Metabolites detected in Helicobacter pylori ATCC 43504 cells from broth culture (negative-ion LC-MS)

Helicobacter pylori ATCC 43504 was grown microaerobically in broth with fetal bovine serum, either untreated or exposed for 24 hours to luteolin at half its minimum inhibitory concentration. Luteolin is a plant flavone that the study reports as a competitive inhibitor of the bacterium's nickel-dependent urease, the enzyme that makes ammonia to buffer gastric acid. Washed cell pellets were extracted with cold 50% methanol and analysed by untargeted reverse-phase LC-MS, and names from both conditions are listed together.

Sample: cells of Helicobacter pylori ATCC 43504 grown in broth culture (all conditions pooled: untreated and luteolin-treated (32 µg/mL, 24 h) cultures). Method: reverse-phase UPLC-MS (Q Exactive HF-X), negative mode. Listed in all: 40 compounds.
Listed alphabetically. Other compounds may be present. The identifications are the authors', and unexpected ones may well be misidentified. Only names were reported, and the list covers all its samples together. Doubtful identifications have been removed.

- 3-Deoxy-D-manno-octulosonic acid
- 3-Hydroxyhexadecanoic acid
- 3-Hydroxymyristic acid
- 8-Amino-7-oxononanoic acid
- ADP
- Ala-Ile
- Ala-Phe
- Asp-Gln
- Asp-Trp
- Aspartic acid
- Citric acid
- CMP
- Deoxyinosine
- dTMP
- FMN
- Fumaric acid
- GDP
- GDP-mannose
- Glu-Leu
- Glucose 6-phosphate
- Guanosine
- Hypoxanthine
- IMP
- Leu-Val
- LPE 14:0
- LPE 16:0
- LPE 16:1
- LPE 18:1
- LPG 16:0
- N-Acetylglucosamine 1-phosphate
- Ribose 5-phosphate
- Sedoheptulose 7-phosphate
- Succinic acid
- Thymidine
- Tryptophan
- UDP-galactose
- UMP
- Uridine
- Xanthosine
- Xanthosine 5'-monophosphate

Several names are building blocks of the outer membrane: 3-deoxy-D-manno-octulosonic acid and 3-hydroxy fatty acids belong to lipopolysaccharide and lipid A, alongside lysophosphatidylethanolamines and a lysophosphatidylglycerol. Central metabolism is also represented, with pentose phosphate intermediates (ribose 5-phosphate, sedoheptulose 7-phosphate), TCA cycle acids (citrate, succinate, fumarate), nucleotides and nucleotide sugars such as GDP-mannose and UDP-galactose. The dipeptides may partly come from the peptide-rich broth, and the list mixes treated and untreated cells without amounts.